# Lipid species in CHO DXB11 cells grown in suspension

DXB11 (also called DUKX-B11) is a Chinese hamster ovary line lacking dihydrofolate reductase activity, with one dhfr allele deleted and the other mutated, so it requires hypoxanthine and thymidine supplements. The parental cells were grown in suspension with 8 mM glutamine and harvested in mid-exponential phase. Lipids were quantified per number of cells by direct-infusion shotgun mass spectrometry.

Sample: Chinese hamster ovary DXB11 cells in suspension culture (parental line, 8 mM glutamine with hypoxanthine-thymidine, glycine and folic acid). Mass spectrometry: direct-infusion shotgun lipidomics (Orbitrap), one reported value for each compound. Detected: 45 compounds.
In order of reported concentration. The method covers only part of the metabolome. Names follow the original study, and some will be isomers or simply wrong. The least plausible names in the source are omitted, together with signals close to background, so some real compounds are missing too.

PC 16:0_18:1; PC 18:1_18:1; PE 18:1_18:1; SM 18:1;O2/22:0; PC 16:0_16:1; PC 16:1_18:1; SM 18:1;O2/20:0; SM 18:1;O2/16:0; PC O-34:1; PE 16:0_18:1; PE 16:1_18:1; PS 18:0_18:1; PC 18:0_18:1; PC 16:0_16:0; PI 34:1; PG 18:1_18:1; SM 18:1;O2/24:0; PA 18:0_18:1.
SM 18:1;O2/18:0; PA 18:1_18:1; PC O-36:2; PC 14:0_16:0; TG 16:0_16:0_18:1; PC O-32:1; PS 18:1_18:1; SM 18:1;O2/24:1; TG 16:0_16:0_16:0; PI 34:2; TG 16:0_18:0_18:2; PS 16:0_18:1; PG 16:0_18:1; SM 18:1;O2/14:0; DG 18:1_18:1; PE 16:0_16:1; DG 16:0_18:1; PA 16:0_18:1.
PA 16:0_16:0; DG 16:0_16:0; PI 34:0; PI 32:1; LPE 18:1; PG 18:0_18:1; PE 16:0_16:0; PA 16:0_18:0; LPE 16:0.

Palmitoyl-oleoyl phosphatidylcholine leads here, and palmitoleate-containing PC species (16:0_16:1 and 16:1_18:1) rank high. Ether-linked PC species, especially PC O-34:1, are readily seen, and tripalmitoylglycerol appears among the triacylglycerols. Cholesterol and cardiolipin lie outside the range of this shotgun method.